# Polar metabolites of human blood plasma, positive-ion HILIC LC-MS

Plasma was taken from heparinized venous blood, drawn four times within a day from one healthy adult, after a gentle spin and quenched in cold methanol. Metabolites were separated by hydrophilic-interaction chromatography and detected by Orbitrap mass spectrometry in positive-ion mode, which favours amines, betaines and other basic compounds.

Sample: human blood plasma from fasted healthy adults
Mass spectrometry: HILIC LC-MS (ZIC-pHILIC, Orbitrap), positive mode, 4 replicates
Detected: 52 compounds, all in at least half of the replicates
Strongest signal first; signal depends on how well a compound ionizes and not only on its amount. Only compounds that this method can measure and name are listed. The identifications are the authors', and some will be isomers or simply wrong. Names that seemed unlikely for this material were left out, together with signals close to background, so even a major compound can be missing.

Compound	Seen in
Carnitine	4/4
Phenylalanine	4/4
Betaine	4/4
Creatinine	4/4
Tryptophan	4/4
Glutamine	4/4
CAR 2:0	4/4
Citrulline	4/4
Histidine	4/4
CAR 10:0	4/4
Glycerophosphocholine	4/4
Hypaphorine	4/4
Stachydrine	4/4
Caffeine	4/4
Methylhistidine	4/4
Methionine	4/4
CAR 3:0	4/4
Threonine	4/4
Glucosamine	4/4
CAR 4:0	4/4
CAR 8:0	4/4
CAR 5:0	4/4
Trimethyllysine	4/4
Methyllysine	4/4
Adenosine	4/4
CAR 12:0	4/4
3-Carboxypropyl trimethylammonium	4/4
CDP-choline	4/4
Hippuric acid	4/4
Dimethyllysine	4/4
1-Methyladenosine	4/4
Kynurenine	4/4
CAR 6:0	4/4
Pantothenic acid	4/4
Adenine	4/4
Arginine	4/4
2-Aminoadipic acid	4/4
N-Acetylarginine	4/4
Cytidine	4/4
Dimethylguanosine	4/4
Phosphocreatine	4/4
N6-Acetyllysine	4/4
N-Acetylglutamic acid	4/4
N2-Acetyllysine	4/4
CAR 14:0	4/4
N-Acetylornithine	4/4
Glutamic acid methyl ester	4/4
N-Acetylleucine or N-Acetylisoleucine	4/4
Argininosuccinic acid	4/4
1-Methylguanosine	2/4
Inosine	4/4
Phenylalanine betaine	4/4

Carnitine leads, with acetylcarnitine and a series of short- and medium-chain acylcarnitines, the forms in which fatty acids are shuttled into mitochondria. Several compounds come from food: caffeine, stachydrine (a proline betaine found in citrus) and hypaphorine (trimethyl-tryptophan). Methylated and acetylated amino acids such as trimethyllysine, dimethyllysine and N-acetyllysines appear at lower levels.